Cecal metabolites of Envigo versus Jackson C57BL/6 mice

Female C57BL/6 mice from Envigo and from Jackson Laboratories were kept on the same chow for a week, and their cecal contents were analysed by untargeted mass spectrometry. Envigo mice develop very high blood parasite loads after Plasmodium yoelii 17XNL infection, whereas Jackson mice resist this, a difference tied to their gut bacteria.

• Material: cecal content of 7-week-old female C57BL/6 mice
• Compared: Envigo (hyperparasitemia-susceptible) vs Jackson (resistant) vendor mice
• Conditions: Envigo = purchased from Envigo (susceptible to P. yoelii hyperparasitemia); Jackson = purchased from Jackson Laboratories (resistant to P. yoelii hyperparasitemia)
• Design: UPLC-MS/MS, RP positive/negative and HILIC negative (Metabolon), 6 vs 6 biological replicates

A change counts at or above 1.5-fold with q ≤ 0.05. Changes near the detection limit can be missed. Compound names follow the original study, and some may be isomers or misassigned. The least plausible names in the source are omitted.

Of 578 compounds compared, 47 were higher and 55 lower in “Envigo” than in “Jackson”.

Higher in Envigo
Name,Fold change,Replicates agreeing
Adenine,34×,6/6
dTMP,15×,6/6
Adenosine,14×,6/6
Dodecanedioic acid,11×,6/6
dAMP,9.5×,6/6
Deoxyadenosine,8.8×,6/6
AMP,7.2×,5/6
UMP,7×,6/6
Maltotriose,4.9×,6/6
Enterolactone,4.9×,6/6
N-Acetylserine,4.9×,6/6
Maltose,4.7×,5/6
Nicotinamide,4.2×,6/6
dCMP,3.4×,6/6
CMP,3.3×,5/6
Fumaric acid,3.2×,6/6
3-Methyladipic acid,3.1×,6/6
Mead acid,3×,6/6
PE 16:0_18:1,2.9×,6/6
Phenylacetic acid,2.7×,6/6
2-(4-Hydroxyphenyl)propionic acid,2.6×,6/6
LPE P-16:0 (tentative),2.5×,6/6
Isovaleric acid,2.5×,6/6
Hyodeoxycholic acid,2.4×,6/6
3-Hydroxybutyric acid,2.3×,6/6
Undecanedioic acid,2.3×,6/6
PE 16:0_20:4 (tentative),2.2×,6/6
PE 16:0_18:2,2.1×,6/6
N-Acetylthreonine,2.1×,6/6
Sebacic acid,2.1×,6/6
FAD,2.1×,6/6
Dimethylglycine,2.1×,6/6
GMP,2×,6/6
4-Hydroxyphenylacetic acid,2×,6/6
LPE 16:0,1.9×,6/6
LPE 18:0,1.7×,6/6
Guanidoacetic acid,1.7×,6/6
"N2,N6-Diacetyllysine",1.7×,6/6
N-Glycolylneuraminic acid,1.6×,5/5
Oxindole,1.6×,6/6
3-Hydroxyphenylacetic acid,1.6×,6/6
6-Oxolithocholic acid,1.6×,6/6
Cholesterol,1.5×,6/6
Valeric acid,1.5×,6/6
Cer 18:0;O2/16:0,1.5×,6/6

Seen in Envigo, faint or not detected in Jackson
Metabolite,Replicates detected
"N1,N12-Diacetylspermine",6/6
5'-Methylthioadenosine,6/6

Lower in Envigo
Compound,Fold change,Replicates agreeing
N-Acetylhistamine,17×,6/6
Gentisic acid,13×,6/6
Indolelactic acid,13×,5/5
Glycerophosphocholine,10×,6/6
Histamine,8×,6/6
Glycerophosphoglycerol,7.4×,6/6
Tauromuricholic acid,7.4×,6/6
Orotidine,6.3×,3/3
Naringenin,5.9×,3/3
Pyruvic acid,5.8×,6/6
Tauroursodeoxycholic acid,5.4×,6/6
Genistein,5.2×,6/6
N-Acetylcadaverine,3.8×,6/6
Sulfate (tentative),3.8×,6/6
CAR 14:1 (tentative),3.7×,4/4
3-Aminoisobutyric acid,3.3×,3/3
Dihydrocaffeic acid,3.2×,6/6
Lactic acid,3.2×,6/6
N-Acetylmuramic acid,2.8×,6/6
Nicotinic acid riboside,2.6×,6/6
Taurine,2.6×,6/6
Imidazoleacetic acid,2.5×,6/6
Anserine,2.5×,6/6
Apigenin,2.4×,6/6
Sedoheptulose,2.4×,6/6
Histidine,2.4×,6/6
Cysteic acid,2.4×,6/6
Taurodeoxycholic acid,2.2×,6/6
N-Methylproline,2.2×,6/6
Agmatine,2.2×,6/6
N-Acetyl-3-methylhistidine (tentative),2.1×,6/6
Gly-Leu,2.1×,6/6
Thioproline,2.1×,6/6
CAR 16:1 (tentative),2.1×,6/6
3-Hydroxysebacic acid,2×,6/6
3-Hydroxyhexanoic acid,2×,3/3
Mannose,1.9×,5/6
Valine,1.9×,6/6
Imidazolelactic acid,1.9×,6/6
Gly-Ile,1.8×,6/6
Leucine,1.8×,6/6
Glycerophosphoinositol (tentative),1.8×,6/6
Methionine,1.8×,6/6
Phenylacetylglutamine,1.7×,4/4
Isoleucine,1.7×,6/6
CAR 18:2 (tentative),1.7×,6/6
Phenylalanine,1.6×,6/6
Gly-Val,1.6×,6/6
Pipecolic acid,1.6×,6/6
Glycine,1.6×,6/6
2-Aminoadipic acid,1.6×,6/6
N-Acetylmethionine,1.6×,6/6
N-Formylmethionine,1.5×,6/6
Threonine,1.5×,6/6
Serine,1.5×,6/6

Adenine, adenosine and several nucleotides such as dTMP, dAMP, AMP and UMP are strongly higher in Envigo cecal contents, as are maltose and maltotriose. Histamine and N-acetylhistamine, gentisic acid, indolelactic acid and glycerophosphocholine are lower, as are the taurine-conjugated bile acids tauromuricholic and tauroursodeoxycholic acid. Several amino acids, including the branched-chain ones, are modestly lower in Envigo samples.